## PS 40:7

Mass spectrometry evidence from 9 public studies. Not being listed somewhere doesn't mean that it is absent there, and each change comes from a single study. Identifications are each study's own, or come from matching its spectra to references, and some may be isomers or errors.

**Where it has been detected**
- liver (Eleutheronema tetradactylum): 2 studies
- Huh7 cells (Homo sapiens): 1 study
- heart left ventricle (Homo sapiens): 1 study
- heart (Mus musculus): 1 study
- liver (Mus musculus): 1 study
- cerebral cortex (Mus musculus): 1 study
- ovary (Mytilus edulis): 1 study
- testis (Mytilus edulis): 1 study

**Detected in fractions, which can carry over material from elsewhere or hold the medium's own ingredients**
- liver, microsomes (Gadus morhua): 1 study

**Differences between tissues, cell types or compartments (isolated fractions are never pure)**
- ovary vs testis, in Mytilus edulis: 2.3-fold lower (n=43)